## Methyl-2-oxovaleric acid

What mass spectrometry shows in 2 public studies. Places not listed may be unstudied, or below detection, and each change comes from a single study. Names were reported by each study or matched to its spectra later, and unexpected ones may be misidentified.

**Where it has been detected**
- pluripotent stem cells (Homo sapiens): 1 study
- definitive endoderm (Homo sapiens): 1 study
- feces (Homo sapiens): 1 study
- blood plasma (Homo sapiens): 1 study

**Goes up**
- definitive endoderm cells differentiated from human pluripotent stem cells vs human pluripotent stem cells | definitive endoderm vs pluripotent stem cells, wild type | 2.4× (n=8)